# Root metabolites of alfalfa (Medicago sativa) cultivar Ganon 3 five days after rewatering following drought

Seedlings of the drought-sensitive alfalfa cultivar Ganon 3 were droughted for 7 days, until soil relative water content reached 12-15%. They were then rewatered for 5 days at 70-80%. Their roots were compared with those of plants sampled at the end of the drought, using untargeted reverse-phase UPLC-QTOF mass spectrometry in positive ion mode.

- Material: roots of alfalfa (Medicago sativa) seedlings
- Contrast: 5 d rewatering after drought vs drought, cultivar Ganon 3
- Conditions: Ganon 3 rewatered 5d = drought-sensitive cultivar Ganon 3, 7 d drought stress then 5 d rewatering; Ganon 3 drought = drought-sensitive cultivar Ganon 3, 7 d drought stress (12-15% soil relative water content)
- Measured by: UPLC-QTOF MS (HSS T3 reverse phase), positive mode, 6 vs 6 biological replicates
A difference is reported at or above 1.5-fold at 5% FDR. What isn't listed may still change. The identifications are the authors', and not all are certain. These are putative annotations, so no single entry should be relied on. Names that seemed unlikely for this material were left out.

Of 25 compounds tested, 5 were higher and 6 lower in “Ganon 3 rewatered 5d” than in “Ganon 3 drought”.

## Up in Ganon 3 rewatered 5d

| Molecule | Fold change | Same direction in |
| --- | --- | --- |
| Formononetin 7-O-(6-O-malonyl-beta-glucoside) | 14x | 6/6 |
| Ononin | 6.5x | 6/6 |
| Medicarpin | 5.3x | 6/6 |
| LPE 18:2 | 3.2x | 6/6 |
| Vanillic acid | 1.8x | 6/6 |

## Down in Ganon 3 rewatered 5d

| Metabolite | Fold change | Same direction in |
| --- | --- | --- |
| LPC 18:1 | 5.5x | 6/6 |
| LPC 18:3 | 2.8x | 5/6 |
| Hypoxanthine | 2.7x | 6/6 |
| 9-OxoODE | 2.4x | 6/6 |
| DG 18:3_18:3 | 1.8x | 6/6 |
| Guanine | 1.7x | 6/6 |

Five days after rewatering, the isoflavonoid conjugates formononetin malonylglucoside and ononin, together with medicarpin, remain well above drought levels. The lysophosphatidylcholines LPC 18:1 and 18:3 and the purines hypoxanthine and guanine are lower.